## Metabolites of unmutagenized Chlorella cells, positive-mode LC-MS

Chlorella is a unicellular green microalga studied for treating aquaculture wastewater, whose variable salinity limits conventional strains. Salt-tolerant strains were sought by atmospheric and room temperature plasma (ARTP) mutagenesis. This profile covers the unmutagenized parent strain: frozen cell pellets extracted in acetonitrile–methanol and analysed by reversed-phase LC-MS in positive ion mode.

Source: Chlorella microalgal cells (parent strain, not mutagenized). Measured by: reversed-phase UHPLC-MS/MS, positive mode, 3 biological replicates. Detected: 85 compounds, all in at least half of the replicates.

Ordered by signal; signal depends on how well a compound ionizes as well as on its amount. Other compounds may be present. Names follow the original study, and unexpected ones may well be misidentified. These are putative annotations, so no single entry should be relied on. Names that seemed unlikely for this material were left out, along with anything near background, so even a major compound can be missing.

| rank | name |
| --- | --- |
| 1 | Glycerophosphocholine |
| 2 | Proline |
| 3 | LPC 18:1 |
| 4 | MG 18:3 |
| 5 | AMP |
| 6 | LPC 18:4 |
| 7 | LPC 18:3 |
| 8 | MG 16:0 |
| 9 | LPC 16:0 |
| 10 | Betaine |
| 11 | Phenylalanine |
| 12 | Isoleucine |
| 13 | Adenosine |
| 14 | Tyrosine |
| 15 | Arg-Ile |
| 16 | Argininosuccinic acid |
| 17 | Sucrose |
| 18 | Nicotinamide |
| 19 | Glu-Arg |
| 20 | FAD |
| 21 | MG 18:2 |
| 22 | MG 16:1 |
| 23 | MG 18:1 |
| 24 | Arg-Trp |
| 25 | Arg-Phe |
| 26 | Alanine |
| 27 | Leu-Pro |
| 28 | Arg-Val |
| 29 | Uracil |
| 30 | Tryptophan |
| 31 | 5'-Methylthioadenosine |
| 32 | Valine |
| 33 | FA 18:3;O |
| 34 | Pro-Arg |
| 35 | ADP |
| 36 | Tyr-Arg |
| 37 | S-Adenosylmethionine |
| 38 | FMN |
| 39 | Lysine |
| 40 | gamma-Glu-Leu |
| 41 | Adenylosuccinic acid |
| 42 | Pro-Glu |
| 43 | Methionine sulfoxide |
| 44 | Methionine |
| 45 | Thr-Arg |
| 46 | S-Adenosylhomocysteine |
| 47 | Asp-Arg |
| 48 | Glu-Tyr |
| 49 | Acetyl-CoA |
| 50 | ADP-ribose |
| 51 | CDP-choline |
| 52 | Spermidine |
| 53 | Gly-Pro |
| 54 | Pro-Lys |
| 55 | Arg-Ser |
| 56 | gamma-Glu-Phe |
| 57 | Arg-Gln |
| 58 | Pantothenic acid |
| 59 | Cytosine |
| 60 | Ile-Arg |
| 61 | Asp-Pro |
| 62 | Gln-Ile |
| 63 | Xanthine |
| 64 | Val-Leu |
| 65 | Ala-Pro |
| 66 | Citrulline |
| 67 | NAD+ |
| 68 | Ile-Gln |
| 69 | Cystine |
| 70 | Ser-Val |
| 71 | Ala-Leu |
| 72 | Val-Arg |
| 73 | Gly-Leu |
| 74 | Glu-Ala |
| 75 | Gln-Asp |
| 76 | Thr-Leu |
| 77 | Ser-Leu |
| 78 | CMP |
| 79 | dAMP |
| 80 | gamma-Glu-Val |
| 81 | Val-Val |
| 82 | Gln-Tyr |
| 83 | Ala-Phe |
| 84 | Phe-Arg |
| 85 | Gly-Val |

Glycerophosphocholine, proline and lysophosphatidylcholine 18:1 lead the list, followed by monoacylglycerol 18:3 and AMP. Proline and betaine are both compatible solutes that cells use to balance osmotic stress. Many short peptides are also reported; these identifications rest on database matching.